# SM 40:1;O2

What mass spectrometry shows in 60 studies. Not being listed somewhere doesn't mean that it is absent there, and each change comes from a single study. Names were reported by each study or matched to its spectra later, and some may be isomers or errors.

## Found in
  blood plasma (Homo sapiens) [7 studies]
  blood serum (Homo sapiens) [6 studies]
  blood serum (Mus musculus) [2 studies]
  liver (Mus musculus) [2 studies]
  heart (Mus musculus) [2 studies]
  young adult (Caenorhabditis elegans) [1 study]
  whole organism (Caenorhabditis elegans) [1 study]
  lung (Canis lupus familiaris) [1 study]
  lung (Canis lupus familiaris with Toxocara canis) [1 study]
  kidney marrow (Danio rerio) [1 study]
  blood (Homo sapiens) [1 study]
  Huh7 cells (Homo sapiens) [1 study]
  HL-60 cells (Homo sapiens) [1 study]
  skeletal muscle (Homo sapiens) [1 study]
  heart left ventricle (Homo sapiens) [1 study]
  neuroblastoma PDX-derived organoid cells (Homo sapiens) [1 study]
  tear fluid (Homo sapiens) [1 study]
  urine (Homo sapiens) [1 study]
  N/TERT-1 cells (Homo sapiens) [1 study]
  breast milk (Homo sapiens) [1 study]
  SH-SY5Y cells (Homo sapiens) [1 study]
  lung (Homo sapiens) [1 study]
  HepG2 cells (Homo sapiens) [1 study]
  THP-1 macrophages (Homo sapiens) [1 study]
  brain organoids (Homo sapiens) [1 study]
  OVCAR-8 cells (Homo sapiens) [1 study]
  786-O cells (Homo sapiens) [1 study]
  corpus callosum (Homo sapiens) [1 study]
  breast cancer cell lines (Homo sapiens) [1 study]
  monocyte-derived macrophages (Homo sapiens with Mycobacterium tuberculosis) [1 study]
  striatum (Mus musculus) [1 study]
  cancer-associated adipocytes (Mus musculus) [1 study]
  gastrocnemius muscle (Mus musculus) [1 study]
  skeletal muscle (Mus musculus) [1 study]
  tear fluid (Mus musculus) [1 study]
  C2C12 cells (Mus musculus) [1 study]
  brain (Mus musculus) [1 study]
  inner ear (Mus musculus) [1 study]
  brown adipose tissue (Mus musculus) [1 study]
  colon contents (Mus musculus) [1 study]
  colon contents (Mus musculus with Trichinella spiralis) [1 study]
  hippocampus (Mus musculus) [1 study]
  alveolar macrophages (Mus musculus) [1 study]
  skeletal muscle satellite cells (Ovis aries) [1 study]
  blood plasma (Rattus norvegicus) [1 study]
  blood serum (Rattus norvegicus) [1 study]
  feces (Rattus norvegicus) [1 study]
  kidney (Rattus norvegicus) [1 study]
  blood serum (Sus scrofa) [1 study]

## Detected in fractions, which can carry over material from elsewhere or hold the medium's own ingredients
  BV-2 cells, culture medium (Mus musculus) [1 study]

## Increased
  Trichinella spiralis infection (8 dpi) vs uninfected [colon contents of male C57BL/6 mice]: 3.6× (n=6)
  dry eye disease vs healthy [human tear fluid collected on Schirmer strips]: 1.6× (n=3)

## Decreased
  ApcMin/+ vs wild type, both on a high-fat diet [blood serum of male mice on a 60% high-fat diet]: 3.1× (n=6)